== Phe-Glu ==

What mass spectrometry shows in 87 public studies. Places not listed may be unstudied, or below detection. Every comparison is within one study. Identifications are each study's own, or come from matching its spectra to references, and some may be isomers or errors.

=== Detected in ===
feces (Mus musculus) | 15 studies
feces (Homo sapiens) | 5 studies
cecal contents (Mus musculus) | 4 studies
colon contents (Mus musculus) | 4 studies
blood plasma (Homo sapiens) | 3 studies
saliva (Homo sapiens) | 3 studies
leaf (Arabidopsis thaliana) | 2 studies
leaf (Arabidopsis thaliana with Pseudomonas syringae) | 2 studies
blood serum (Mus musculus) | 2 studies
intestinal contents (Acrossocheilus fasciatus) | 1 study
cultured cells (Aeromonas veronii) | 1 study
cultured cells (Alexandrium pacificum) | 1 study
feces (Andrias davidianus) | 1 study
abdomen (Apis mellifera) | 1 study
hemolymph (Apis mellifera) | 1 study
whole plant (Arabidopsis thaliana) | 1 study
fruiting body (Auricularia heimuer) | 1 study
cultured cells (Bacillus siamensis) | 1 study
rumen fluid (Bos grunniens) | 1 study
feces (Bos taurus) | 1 study
rumen fluid (Capra hircus) | 1 study
seed (Chenopodium album) | 1 study
seed (Chenopodium formosanum) | 1 study
seed (Chenopodium quinoa) | 1 study
CHO cells (Cricetulus griseus) | 1 study
hindgut (Cyprinus carpio) | 1 study
hindgut (Cyprinus carpio with Aeromonas hydrophila) | 1 study
intestinal contents (Cyprinus carpio) | 1 study
larva (Danio rerio) | 1 study
head (Drosophila melanogaster) | 1 study
gut (Eisenia fetida) | 1 study
cultured cells (Escherichia coli) | 1 study
cecal contents (Gallus gallus) | 1 study
liver (Gallus gallus) | 1 study
HepG2 cells (Homo sapiens) | 1 study
HCT116 cells (Homo sapiens) | 1 study
diabetic foot ulcer (Homo sapiens with Staphylococcus aureus) | 1 study
urine (Homo sapiens) | 1 study
blood serum (Homo sapiens) | 1 study
A2780/DDP cells (Homo sapiens) | 1 study
colorectum (Homo sapiens) | 1 study
hepatopancreas (Macrobrachium rosenbergii) | 1 study
intestinal contents (Micropterus salmoides) | 1 study
hepatocellular carcinoma (Mus musculus) | 1 study
tumor-associated macrophages (Mus musculus) | 1 study
intestinal contents (Mus musculus) | 1 study
liver (Mus musculus) | 1 study
feces (Ovis aries) | 1 study
longissimus dorsi muscle (Ovis aries) | 1 study
gill (Penaeus vannamei) | 1 study
esophagus (Rattus norvegicus) | 1 study
liver (Silurus meridionalis) | 1 study
intestinal contents (Siniperca chuatsi) | 1 study
oocytes (Sus scrofa) | 1 study
mycelium (Verticillium dahliae) | 1 study

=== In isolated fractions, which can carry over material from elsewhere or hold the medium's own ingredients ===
cultured cells, culture medium (Pseudarthrobacter oxydans) | 2 studies
cell suspension culture, soluble fraction (Arabidopsis thaliana) | 1 study
cultured cells, culture medium (Enterococcus faecium) | 1 study
Caco-2 cells, culture medium (Homo sapiens) | 1 study
cultured cells, culture medium (Limosilactobacillus fermentum) | 1 study
cultured cells, culture medium (Rhizopus microsporus) | 1 study

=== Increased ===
cisplatin (10 µM, 24 h) vs control [cisplatin-resistant human A2780/DDP ovarian cancer cells]: 2.1-fold (n=3)
24 h fasting vs ad libitum feeding [intestinal contents of male C57BL/6J mice]: 3.6-fold (n=5)
P. syringae DC3000 vs mock (72 h), wild type Col-0 [leaves of 5-week-old Arabidopsis thaliana plants (Col-0 background)]: 4.8-fold (n=4)
P. syringae DC3000 vs mock (72 h), med16 mutant [leaves of 5-week-old Arabidopsis thaliana plants (Col-0 background)]: 5.2-fold (n=4)
P. syringae DC3000 vs mock (72 h), med18 mutant [leaves of 5-week-old Arabidopsis thaliana plants (Col-0 background)]: 2.8-fold (n=4)
P. syringae DC3000 vs mock (72 h), med25 mutant [leaves of 5-week-old Arabidopsis thaliana plants (Col-0 background)]: 2.1-fold (n=4); this study has 3 more such comparisons

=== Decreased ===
6400 µmol/L uric acid (48 h) vs plain MRS medium [conditioned MRS culture medium of Limosilactobacillus fermentum strain M5e grown anaerobically]: 4-fold (n=3)
mevastatin (2 h) vs DMSO vehicle [human Hep-G2 hepatoblastoma cells]: 1.6-fold (n=4)